# Small-molecule metabolites of Phytophthora nicotianae mycelium measured by GC-MS

Phytophthora nicotianae is an oomycete that causes black shank of tobacco and diseases of many other crops. Mycelia of strain JM01 were pre-grown on oat agar and then held in oat liquid medium for 24 h without any added compound. Polar and fatty-acid metabolites were extracted, derivatized by methoximation and silylation, and measured by gas chromatography–mass spectrometry.

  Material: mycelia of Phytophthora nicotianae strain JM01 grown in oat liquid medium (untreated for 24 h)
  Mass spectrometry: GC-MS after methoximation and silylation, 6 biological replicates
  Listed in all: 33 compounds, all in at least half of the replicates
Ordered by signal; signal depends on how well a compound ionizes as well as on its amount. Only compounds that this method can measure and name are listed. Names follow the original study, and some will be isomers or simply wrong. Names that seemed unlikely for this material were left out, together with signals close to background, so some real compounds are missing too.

1. Ethanolamine
2. Palmitic acid
3. GABA
4. Oleic acid
5. Lactic acid
6. Linoleic acid
7. Proline
8. Glycerol
9. Valine
10. Tyrosine
11. Citric acid
12. Glycine
13. Leucine
14. Lysine
15. Succinic acid
16. Glycerol 3-phosphate
17. Threonine
18. Pyruvic acid
19. Isoleucine
20. Serine
21. Inosine
22. Myristic acid
23. Glucose 6-phosphate
24. Methionine
25. Adenosine
26. Putrescine
27. Cysteine
28. Malic acid
29. Fumaric acid
30. Palmitoleic acid
31. Histidine
32. Glyceric acid
33. Asparagine

Ethanolamine, the saturated and unsaturated long-chain fatty acids (palmitic, oleic, linoleic), GABA and lactic acid give the strongest signals, followed by proline and other free amino acids. Central-carbon intermediates such as citric, succinic, pyruvic and malic acid and glucose 6-phosphate also appear, at lower intensity.